# Polar metabolites identified in blood plasma of CD-1 mice with and without intramuscular viper venom injection

Blood plasma was taken from CD-1 mice at 1, 3, 6 and 24 h after an intramuscular injection of a sublethal dose of venom from one of two vipers, Bothrops asper or Daboia russelii, and from non-envenomed mice. These venoms damage muscle and blood vessels and disturb coagulation. Plasma was collected with citrate as the anticoagulant, extracted with chloroform and methanol, and the aqueous phase was analysed by reversed-phase LC-MS in positive ion mode. Names are pooled across all conditions and time points.

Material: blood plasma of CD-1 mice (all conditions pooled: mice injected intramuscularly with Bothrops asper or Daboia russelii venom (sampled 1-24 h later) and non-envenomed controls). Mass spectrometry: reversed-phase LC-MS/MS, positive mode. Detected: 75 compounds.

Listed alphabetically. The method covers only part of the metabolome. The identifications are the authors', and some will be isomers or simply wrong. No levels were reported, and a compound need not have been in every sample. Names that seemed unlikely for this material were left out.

* 4-Acetamidobutanoic acid
* 4-Guanidinobutanoic acid
* Adenosine
* Arginine
* Asparagine
* CAR 2:0
* CAR 3:0
* CAR 4:0
* CAR 5:0
* CAR 6:0
* Carnitine
* Choline
* Citrulline
* Cortisol
* Creatine
* Creatinine
* Cytidine
* Deoxycarnitine
* Dimethylarginine
* Ergothioneine
* gamma-Glu-Leu
* gamma-Glu-Met
* gamma-Glu-Tyr
* Glu-Phe (tentative)
* Glutamine
* Glutathione
* Gly-Pro
* Glycerophosphocholine
* Guanine
* Heme b
* Hippuric acid
* Homocitrulline
* Hypoxanthine
* Imidazoleacetic acid
* Indole-3-propionic acid
* Indolelactic acid
* Isoleucine
* Kynurenine
* LPC 15:0
* LPC 16:0
* LPC 17:0
* LPC 18:0
* LPC 18:1
* LPC 18:2
* LPC 18:3
* LPE 16:0
* LPE 18:1
* Lysine
* Methionine
* Methylimidazoleacetic acid
* N-Acetylhistidine
* N-Acetylmethionine
* N-Acetylputrescine
* N1-Methyl-2-pyridone-5-carboxamide
* N1-Methyl-4-pyridone-3-carboxamide
* N6-Acetyllysine
* Nicotinamide
* Nicotinic acid
* Ophthalmic acid
* Pantothenic acid
* PC 16:0_18:1
* Phenylacetylglycine
* Phenylalanine
* Pipecolic acid
* Pro-Hyp
* Proline
* Pyroglutamic acid
* S1P 18:1;O2
* Trigonelline
* Tryptophan
* Tyrosine
* Uric acid
* Urocanic acid
* Valine
* Xanthine

The identifications include free carnitine and its short-chain acyl esters, several lysophosphatidylcholines, two lysophosphatidylethanolamines, and nicotinamide with its methylated pyridone breakdown products. Compounds produced mainly by gut microbes or taken in with the diet also appear, such as hippuric acid, phenylacetylglycine, indole-3-propionic acid, ergothioneine and trigonelline. The list shows what was identified and says nothing about how abundant each compound is.